**Indole-3-carboxaldehyde**

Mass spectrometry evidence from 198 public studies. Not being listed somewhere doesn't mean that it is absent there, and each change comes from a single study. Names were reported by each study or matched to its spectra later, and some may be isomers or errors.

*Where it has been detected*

  feces (Mus musculus)	32 studies
  feces (Homo sapiens)	26 studies
  blood serum (Mus musculus)	21 studies
  blood serum (Homo sapiens)	14 studies
  blood plasma (Homo sapiens)	10 studies
  cecal contents (Mus musculus)	6 studies
  blood plasma (Mus musculus)	5 studies
  colon contents (Mus musculus)	5 studies
  cecal contents (Gallus gallus)	4 studies
  blood serum (Rattus norvegicus)	4 studies
  brain (Mus musculus)	3 studies
  urine (Homo sapiens)	2 studies
  intestinal contents (Mus musculus)	2 studies
  liver (Mus musculus)	2 studies
  grain (Oryza sativa)	2 studies
  blood serum (Ovis aries)	2 studies
  cecal contents (Rattus norvegicus)	2 studies
  feces (Rattus norvegicus)	2 studies
  intestinal contents (Acrossocheilus fasciatus)	1 study
  leaf (Amaranthus caudatus)	1 study
  seed (Amaranthus caudatus)	1 study
  leaf (Amaranthus cruentus)	1 study
  seed (Amaranthus cruentus)	1 study
  leaf (Amaranthus hypochondriacus)	1 study
  seed (Amaranthus hypochondriacus)	1 study
  leaf (Arabidopsis thaliana)	1 study
  leaf (Arabidopsis thaliana with Botrytis cinerea)	1 study
  whole plant (Arabidopsis thaliana)	1 study
  liver (Bos grunniens)	1 study
  blood serum (Bos grunniens)	1 study
  jejunum (Bos grunniens)	1 study
  jejunum (Bos grunniens with Escherichia coli)	1 study
  jejunum (Bos grunniens with Escherichia coli with Pediococcus pentosaceus)	1 study
  rumen fluid (Bos taurus)	1 study
  root (Brassica rapa)	1 study
  rumen fluid (Capra hircus)	1 study
  intestinal contents (Cyprinus carpio)	1 study
  blood serum (Gallus gallus)	1 study
  cecum (Gallus gallus)	1 study
  leaf (Ginkgo biloba)	1 study
  colostrum (Homo sapiens)	1 study
  saliva (Homo sapiens)	1 study
  skin (Homo sapiens)	1 study
  patient-derived xenograft tumor (Homo sapiens with Mus musculus)	1 study
  breast tumor (Homo sapiens)	1 study
  leukocytes (Homo sapiens)	1 study
  glioblastoma xenograft (Homo sapiens with Mus musculus)	1 study
  ISE6 cells (Ixodes scapularis)	1 study
  ISE6 cells (Ixodes scapularis with Anaplasma phagocytophilum)	1 study
  ISE6 cells (Ixodes scapularis with Borrelia burgdorferi)	1 study
  ISE6 cells (Ixodes scapularis with Rickettsia buchneri)	1 study
  intestinal contents (Larimichthys crocea)	1 study
  feces (Manis javanica with Manis pentadactyla)	1 study
  feces (Mus musculus with Romboutsia ilealis)	1 study
  enthesis interstitial fluid (Mus musculus)	1 study
  hepatocellular carcinoma (Mus musculus)	1 study
  MSIE cells (Mus musculus)	1 study
  gastrocnemius muscle (Mus musculus)	1 study
  colon (Mus musculus)	1 study
  colonic contents (Mus musculus)	1 study
  gut contents (Mus musculus)	1 study
  skeletal muscle (Mus musculus)	1 study
  visceral white adipose tissue (Mus musculus)	1 study
  placenta (Mus musculus)	1 study
  fetal serum (Mus musculus)	1 study
  striatum (Mus musculus)	1 study
  seed (Oryza sativa)	1 study
  colonic contents (Ovis aries)	1 study
  feces (Ovis aries)	1 study
  rumen contents (Ovis aries)	1 study
  rhizome (Paris polyphylla)	1 study
  leaf (Polygonatum kingianum)	1 study
  cultured cells (Proteus mirabilis)	1 study
  intestinal contents (Rattus norvegicus)	1 study
  urine (Rattus norvegicus)	1 study
  blood plasma (Rattus norvegicus)	1 study
  flower (Salix songarica)	1 study
  leaf (Salix songarica)	1 study
  intestine (Seriola dumerili)	1 study
  intestinal contents (Siniperca chuatsi)	1 study
  leaf (Solanum lycopersicum)	1 study
  root tip (Solanum lycopersicum)	1 study
  leaf (Solanum tuberosum)	1 study
  blood serum (Sus scrofa)	1 study
  cecal content (Sus scrofa)	1 study
  colon contents (Sus scrofa)	1 study
  heart (Sus scrofa)	1 study
  jejunal contents (Sus scrofa)	1 study
  ear (Triticum aestivum)	1 study
  leaf (Vitis vinifera)	1 study
  leaf (Zea mays)	1 study
  soil (microbial community)	1 study
  rhizosphere soil (microbial community with Carthamus tinctorius)	1 study
  agricultural soil (microbial community)	1 study
  in vitro gut microbiota fermentation (microbial community with Mus musculus)	1 study
  supragingival dental plaque (microbial community with Homo sapiens)	1 study
  stinky tofu brine (microbial community with Glycine max)	1 study

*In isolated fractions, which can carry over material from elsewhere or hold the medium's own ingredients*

  root apoplastic fluid, culture medium (Brassica rapa with Pseudomonas sp.)	1 study
  root exudates (Brassica rapa)	1 study
  culture medium (Escherichia coli)	1 study
  cultured cells, culture medium (Limosilactobacillus fermentum)	1 study
  cultured cells, culture medium (Morganella morganii)	1 study
  cultured cells, culture medium (Proteus mirabilis)	1 study
  cultured cells, culture medium (Providencia stuartii)	1 study
  cultured cells, culture medium (Pseudarthrobacter oxydans)	1 study
  hydroponic culture solution, root exudates (Pseudostellaria heterophylla)	1 study
  hydroponic culture solution, root exudates (Pseudostellaria heterophylla with Peucedanum praeruptorum)	1 study
  cultured cells, culture medium (Rhizopus microsporus)	1 study
  cultured cells, culture medium (microbial community)	1 study
  synthetic bacterial community culture, culture medium (microbial community)	1 study

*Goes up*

  spontaneously hypertensive rats vs Wistar-Kyoto rats — blood plasma of 40-week-old rats — 5.6x (n=6)
  intestinal Muc2 knockout vs wild type, both with cerulein-induced acute pancreatitis — cecal contents of mice — 1.7x (n=5)
  inflammatory bowel disease vs healthy controls — human feces — 4.5x (n=43)
  multiplex Hd2/Hd4/Hd5/GS3/GN1a/Sd1 mutant vs wild type — dehusked grain of Hassawi red rice (Oryza sativa) — 1.9x (n=3)
  esca scorched leaves vs healthy vines — leaves of field-grown Vitis vinifera 'Malvasia Fina' vines — 20x (n=6)
  esca scorched vs chlorotic leaves — leaves of field-grown Vitis vinifera 'Malvasia Fina' vines — 28x (n=6)
  Hi-MYC vs wild type, both on control diet — dorsolateral prostate lobes of 24-week-old FVB mice — quantified only in Hi-MYC control diet (n=6)
  Hi-MYC vs wild type, both on high-fat diet — dorsolateral prostate lobes of 24-week-old FVB mice — quantified only in Hi-MYC high-fat diet (n=6)
  cultivar Emerald Tassels vs Coral Fountain — mature grains of Amaranthus caudatus — 1.6x (n=3)
  cultivar Hopi Red Dye vs Golden Giant — mature grains of Amaranthus cruentus — 3.2x (n=3)
  15 days vs 0 days of fermentation — Changsha stinky tofu fermentation brine — 3.7x (n=6)
  30 days vs 0 days of fermentation — Changsha stinky tofu fermentation brine — 7x (n=6)
  45 days vs 0 days of fermentation — Changsha stinky tofu fermentation brine — 9.6x (n=6)
  60 days vs 0 days of fermentation — Changsha stinky tofu fermentation brine — 3.2x (n=6)
  live G. vaginalis vs untreated — culture supernatant of human THP-1 monocytic cells — 6.2x (n=3)

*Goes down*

  co-housed with pet store mice (4 weeks) vs specific pathogen-free, BALB/c — blood serum of BALB/c mice — 1.6x (n=6)
  castration-resistant vs hormone-sensitive prostate cancer — blood serum of men with prostate cancer — 1.6x (n=6)
  antibiotic cocktail vs none, both with DHA — colonic contents of mice — 2.9x (n=6)
  antibiotic cocktail vs none, both with EPA — colonic contents of mice — 2.1x (n=6)
  ampicillin vs none, both with DHA — colonic contents of mice — 2.2x (n=6)
  vancomycin vs none, both with DHA — colonic contents of mice — 1.8x (n=6)
  10 mg/L tetracycline vs no antibiotic — culture supernatants of synthetic bacterial consortia (one to three strains isolated from antibiotic-acclimated activated sludge) grown 4 h in minimal medium — 1.6x (n=104)
  10 mg/L oxytetracycline vs no antibiotic — culture supernatants of synthetic bacterial consortia (one to three strains isolated from antibiotic-acclimated activated sludge) grown 4 h in minimal medium — 1.9x (n=103)
  tetracycline plus oxytetracycline (10 mg/L each) vs no antibiotic — culture supernatants of synthetic bacterial consortia (one to three strains isolated from antibiotic-acclimated activated sludge) grown 4 h in minimal medium — 1.9x (n=104)
  pseudorabies virus infection (2 dpi) vs uninfected — feces of mice — 2.8x (n=4)
  functional constipation vs healthy — feces of adults — 3.3x (n=21)
  subarachnoid hemorrhage vs sham (24 h) — colon feces of adult male C57BL/6J mice — 2.4x (n=7)
  antibiotic treatment vs untreated — feces of female C57BL/6J mice — 7.6x (n=8)
  tobacco–safflower rotation at Longpan vs soybean–safflower rotation at Chenghai — rhizosphere soil of flowering safflower (Carthamus tinctorius) in field plots in Yunnan — 1.9x (n=6)